== DG 38:4 ==

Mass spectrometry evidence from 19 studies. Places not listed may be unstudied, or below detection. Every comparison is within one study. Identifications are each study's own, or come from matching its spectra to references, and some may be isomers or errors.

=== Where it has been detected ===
- blood plasma (Homo sapiens): 3 studies
- liver (Mus musculus): 2 studies
- blood (Homo sapiens): 1 study
- skeletal muscle (Homo sapiens): 1 study
- heart left ventricle (Homo sapiens): 1 study
- neuroblastoma PDX-derived organoid cells (Homo sapiens): 1 study
- blood serum (Homo sapiens): 1 study
- breast milk (Homo sapiens): 1 study
- gingiva (Homo sapiens): 1 study
- OVCAR-8 cells (Homo sapiens): 1 study
- gastrocnemius muscle (Mus musculus): 1 study
- C2C12 cells (Mus musculus): 1 study
- heart (Mus musculus): 1 study
- brown adipose tissue (Mus musculus): 1 study
- cerebral cortex (Mus musculus): 1 study

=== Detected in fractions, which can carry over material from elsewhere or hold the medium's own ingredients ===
- brain, synaptic junctions (Mus musculus): 1 study
- hepatocytes, lipid droplets (Mus musculus): 1 study
- brain, crude synaptosomal fraction (Rattus norvegicus): 1 study
- brain, synaptosomes (Rattus norvegicus): 1 study
- brain, synaptic junctions (Rattus norvegicus): 1 study

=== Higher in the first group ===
- human OVCAR-8 ovarian carcinoma cells; MMD re-expression vs empty vector, both in MMD knockout: 6.4-fold (n=3)
- human OVCAR-8 ovarian carcinoma cells; MMD overexpression vs empty vector, both with non-targeting sgRNA: 1.8-fold (n=3)

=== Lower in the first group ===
- heart of mice; Taz knockout vs wild type, both on control chow: 3.1-fold (n=6)
- human OVCAR-8 ovarian carcinoma cells; MMD knockout (empty vector) vs non-targeting control: 2.9-fold (n=3)
- human OVCAR-8 ovarian carcinoma cells; MBOAT7 sgRNA vs non-targeting sgRNA, both with empty vector: 2.2-fold (n=3)
- human OVCAR-8 ovarian carcinoma cells; MBOAT7 sgRNA vs non-targeting sgRNA, both with MMD overexpression: 2.7-fold (n=3)
- human OVCAR-8 ovarian carcinoma cells; MBOAT7 sgRNA vs non-targeting sgRNA, both in non-targeting control background: 3.2-fold (n=3)